== Metabolites detected in positive-ion mode in mandarin (Citrus reticulata cv. Wokan) fruit pith ==

Fruit pith was collected from healthy and Huanglongbing-affected Wokan mandarin trees over fruit development, from 30 to 240 days after flowering. Huanglongbing, or citrus greening, is caused by the phloem-limited bacterium 'Candidatus Liberibacter asiaticus'. Extracts were analysed by untargeted reverse-phase liquid chromatography–mass spectrometry in positive-ion mode, and the list pools all samples.

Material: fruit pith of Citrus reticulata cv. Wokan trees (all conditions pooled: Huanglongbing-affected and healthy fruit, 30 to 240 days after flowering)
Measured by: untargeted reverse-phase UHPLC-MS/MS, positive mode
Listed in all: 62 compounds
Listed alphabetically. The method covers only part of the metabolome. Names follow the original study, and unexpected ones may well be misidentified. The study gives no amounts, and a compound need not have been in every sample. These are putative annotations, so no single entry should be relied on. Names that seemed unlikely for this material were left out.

3,4-Dimethoxycinnamic acid; 4-Hydroxycinnamic acid; 5'-Methylthioadenosine; 6-Phosphogluconic acid; Adenosine; Arginine; Caffeic acid; Choline; Cysteine; Cytidine; Ferulic acid; Feruloylputrescine; GABA; gamma-Glu-Cys; Glucose 1-phosphate; Glutamic acid; Glutathione; Guanine; Hesperidin; Hypoxanthine; Inositol; Isocitric acid; Leu-Pro; Limonin; LPC 18:3; LPE 16:0.
Lysine; Malic acid; Methionine; MG 18:1; MG 18:2; NAD+; Neodiosmin; Nobiletin; Obacunoic acid; Obacunone; Ornithine; Phenylalanine; Phosphocholine; Phosphoethanolamine; Pipecolic acid; Proline; Pyridoxal 5'-phosphate; Pyridoxine; Pyroglutamic acid; Rhoifolin; Riboflavin; Ribulose 5-phosphate; Rutin; S-Adenosylmethionine; Scopoletin; Serine.
Shikimic acid; Spermidine; Stachydrine; Tangeritin; Trigonelline; Tryptophan; Tyramine; Uracil; Valine; Xanthine.

Compounds characteristic of citrus stand out. These include the polymethoxylated flavones nobiletin and tangeritin, the limonoids limonin, obacunone and obacunoic acid, and flavonoid glycosides such as hesperidin, neodiosmin and rhoifolin. The list also holds amino acids, the polyamine spermidine and cofactors such as S-adenosylmethionine and pyridoxal 5'-phosphate.